# Leaf metabolites of Amaranthus hypochondriacus cultivar New Mexico [1-169 of 339]

Leaves of the grain amaranth cultivar New Mexico, an Amaranthus hypochondriacus line, were collected from two-month-old greenhouse-grown plants. They were ground in liquid nitrogen, freeze-dried and surveyed by untargeted liquid chromatography–tandem mass spectrometry, matching compounds to a library of purified standards.

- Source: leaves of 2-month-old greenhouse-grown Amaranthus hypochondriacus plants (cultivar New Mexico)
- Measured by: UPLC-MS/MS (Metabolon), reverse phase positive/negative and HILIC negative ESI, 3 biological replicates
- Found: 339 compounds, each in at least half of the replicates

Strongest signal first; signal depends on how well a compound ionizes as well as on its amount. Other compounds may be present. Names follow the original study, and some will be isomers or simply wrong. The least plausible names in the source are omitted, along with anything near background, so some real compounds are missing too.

| rank | metabolite |
| --- | --- |
| 1 | Betaine |
| 2 | Glutamic acid |
| 3 | Threonic acid |
| 4 | Glyceric acid |
| 5 | Trigonelline |
| 6 | Succinic acid |
| 7 | MGDG 18:3_18:3 (tentative) |
| 8 | Choline |
| 9 | Pheophytin a |
| 10 | Methyl phosphate |
| 11 | Alanine |
| 12 | Sucrose |
| 13 | Isoleucine |
| 14 | Sedoheptulose |
| 15 | Glutamine |
| 16 | Aspartic acid |
| 17 | Phenylalanine |
| 18 | Adenine |
| 19 | N6,N6,N6-Trimethyllysine |
| 20 | PC 18:2_18:2 |
| 21 | DGDG 18:3_18:3 |
| 22 | PC 16:0_18:1 |
| 23 | Pheophorbide A |
| 24 | GABA |
| 25 | MGDG 18:2_18:3 (tentative) |
| 26 | PC 16:0_18:2 |
| 27 | Serine |
| 28 | Carotene diol |
| 29 | S-Methylmethionine |
| 30 | Glycerophosphocholine |
| 31 | PC 18:1_18:2 (tentative) |
| 32 | Valine |
| 33 | Erythronic acid (tentative) |
| 34 | DGDG 16:0_18:3 |
| 35 | Leucine |
| 36 | alpha-Tocopherol |
| 37 | Tryptophan |
| 38 | MGDG 18:2_18:2 (tentative) |
| 39 | Phosphate |
| 40 | Proline |
| 41 | MGDG 16:0_18:3 (tentative) |
| 42 | Oxalic acid |
| 43 | Lysine |
| 44 | 3-Methoxytyramine |
| 45 | Sulfate (tentative) |
| 46 | Rutin |
| 47 | PC 18:2_18:3 (tentative) |
| 48 | PG 16:1_18:3 (tentative) |
| 49 | Asparagine |
| 50 | Threonine |
| 51 | Citramalic acid |
| 52 | Glucose |
| 53 | Glycerophosphoglycerol |
| 54 | Shikimic acid |
| 55 | N-Acetylthreonine |
| 56 | Malic acid |
| 57 | Glutathione |
| 58 | PE 16:0_18:2 |
| 59 | PG 16:0_18:3 (tentative) |
| 60 | Phosphocholine |
| 61 | Pipecolic acid |
| 62 | Arginine |
| 63 | PG 16:0_16:0 |
| 64 | Nicotinamide riboside |
| 65 | 2-Oxoglutaric acid |
| 66 | Gluconic acid |
| 67 | Histamine |
| 68 | MGDG 16:0_18:2 (tentative) |
| 69 | Pyridoxal |
| 70 | PG 16:0_18:2 |
| 71 | Pentonic acid (tentative) |
| 72 | DGDG 16:0_18:2 (tentative) |
| 73 | DGDG 18:2_18:2 (tentative) |
| 74 | PC 18:0_18:1 |
| 75 | Glucaric acid |
| 76 | PC 18:3_18:3 (tentative) |
| 77 | Glycine |
| 78 | PE 16:0_18:1 |
| 79 | Galactonic acid |
| 80 | Fructose |
| 81 | Lyxonic acid |
| 82 | 3-Deoxy-D-manno-octulosonic acid |
| 83 | Methionine |
| 84 | PE 18:2_18:2 (tentative) |
| 85 | Citric acid |
| 86 | 2-Isopropylmalic acid |
| 87 | Allantoin |
| 88 | Adenosine |
| 89 | Tryptamine |
| 90 | myo-Inositol |
| 91 | Arabonic acid or Xylonic acid |
| 92 | Isocitric acid |
| 93 | PG 16:0_18:1 |
| 94 | DG 18:2_18:2 (tentative) |
| 95 | DG 18:2_18:3 (tentative) |
| 96 | PS 16:0_18:1 |
| 97 | Carboxyethyl-GABA |
| 98 | Citrulline |
| 99 | DGDG 18:2_18:3 (tentative) |
| 100 | Dimethylethanolamine |
| 101 | DG 16:0_18:3 (tentative) |
| 102 | Uridine |
| 103 | PE 18:2_18:3 (tentative) |
| 104 | Pyruvic acid |
| 105 | MGMG 18:3 (tentative) |
| 106 | 2,3-Dihydroxy-2-methylbutanoic acid |
| 107 | Glycerophosphoinositol (tentative) |
| 108 | 4-Guanidinobutanoic acid |
| 109 | Nicotianamine |
| 110 | 3-Methylhistidine |
| 111 | Nicotinic acid riboside |
| 112 | Methionine sulfoxide |
| 113 | Galactosylglycerol |
| 114 | Ascorbic acid |
| 115 | Pyridoxamine |
| 116 | Dehydrophytosphingosine (tentative) |
| 117 | Hydroxypyruvic acid |
| 118 | Kynurenic acid |
| 119 | Tyramine |
| 120 | gamma-Tocopherol or beta-Tocopherol |
| 121 | Cytidine |
| 122 | 3-Hydroxy-3-methylglutaric acid |
| 123 | PI 16:0_18:2 |
| 124 | Galactaric acid |
| 125 | Fumaric acid |
| 126 | 3-Dehydroshikimic acid |
| 127 | Ribonic acid |
| 128 | 2,3-Dihydroxyisovaleric acid |
| 129 | N-Acetylarginine |
| 130 | PI 16:0_18:3 (tentative) |
| 131 | Ribose |
| 132 | AMP |
| 133 | PC 38:2 (tentative) |
| 134 | Methyl glucopyranoside |
| 135 | N-Acetylglutamic acid |
| 136 | 4-Pyridoxic acid |
| 137 | Nicotinamide |
| 138 | MGDG 16:3_18:3 |
| 139 | 5'-Methylthioadenosine |
| 140 | PI 16:0_18:1 (tentative) |
| 141 | Saccharopine |
| 142 | DG 16:0_18:2 (tentative) |
| 143 | 2,4-Dihydroxybutanoic acid |
| 144 | Glycerophosphoethanolamine |
| 145 | Tartronic acid |
| 146 | Imidazoleacetic acid |
| 147 | Gentisic acid 5-glucoside |
| 148 | Salicylate glucoside |
| 149 | Methylsuccinic acid |
| 150 | Digalactosylglycerol (tentative) |
| 151 | N-Acetylglucosamine or N-Acetylgalactosamine |
| 152 | beta-Alanine |
| 153 | Pyroglutamic acid |
| 154 | Guanosine |
| 155 | 1-Methyladenine |
| 156 | NMN |
| 157 | N6,N6-Dimethyllysine |
| 158 | Citraconic acid or Glutaconic acid |
| 159 | FA 12:1;DC (tentative) |
| 160 | 3-Hydroxypropionic acid |
| 161 | Malonic acid |
| 162 | Ornithine |
| 163 | Kynurenine |
| 164 | Glucuronic acid |
| 165 | Stachyose |
| 166 | 2,3-Dihydroxybutyric acid |
| 167 | N-Acetylproline |
| 168 | LPC 18:1 (tentative) |
| 169 | LPC 16:0 |

Glycine betaine is the leading compound, as expected for a member of the Amaranthaceae. Chloroplast-derived molecules feature strongly: MGDG and DGDG galactolipids with 18:3 chains, pheophytin a, pheophorbide A and alpha-tocopherol. Oxalic acid, a known anti-nutrient in amaranth greens, is detected among the more intense signals. Intensities are not directly comparable between unrelated compound classes.